Rice leaf sheath metabolites after OsPep3 peptide treatment in wild-type and pepr1 pepr2 knockout plants

OsPep3 is a 23-residue rice plant elicitor peptide, a danger signal perceived at the cell surface by the receptor kinases PEPR1 and PEPR2. One-month-old Zhonghua 11 plants and a CRISPR double knockout of both receptors were sprayed with 10 µM synthetic OsPep3 or a mock solution. Leaf sheaths were harvested 24 hours later for untargeted metabolite profiling.

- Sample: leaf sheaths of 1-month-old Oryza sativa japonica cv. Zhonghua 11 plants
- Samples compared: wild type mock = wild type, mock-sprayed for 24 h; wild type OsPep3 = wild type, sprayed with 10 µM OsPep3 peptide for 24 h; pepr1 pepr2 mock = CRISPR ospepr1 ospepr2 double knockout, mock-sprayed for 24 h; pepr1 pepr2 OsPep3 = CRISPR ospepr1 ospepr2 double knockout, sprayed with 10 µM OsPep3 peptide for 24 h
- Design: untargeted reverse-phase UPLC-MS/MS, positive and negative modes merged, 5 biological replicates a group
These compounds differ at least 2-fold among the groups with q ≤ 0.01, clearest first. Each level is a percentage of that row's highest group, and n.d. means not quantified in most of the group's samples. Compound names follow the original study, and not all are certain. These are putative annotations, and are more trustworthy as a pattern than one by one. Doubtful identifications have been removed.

metabolite,wild type mock,wild type OsPep3,pepr1 pepr2 mock,pepr1 pepr2 OsPep3
12-OPDA,23,100,7,16
Luteolin,74,16,100,41
Apigenin,90,26,100,86
Palmitic acid,31,100,30,23
Azelaic acid,42,100,33,42
"9,10-EpOME",43,100,39,42

The jasmonate precursor 12-OPDA peaks in peptide-treated wild type and stays much lower in peptide-treated knockout plants, which fits a response that needs the receptors. Palmitic acid, azelaic acid and 9,10-EpOME follow the same pattern. The flavones luteolin and apigenin are highest in mock-treated knockout plants, which hints at a baseline difference between the genotypes. The knockout plants were regenerated through tissue culture, so such differences may not all stem from the missing receptors.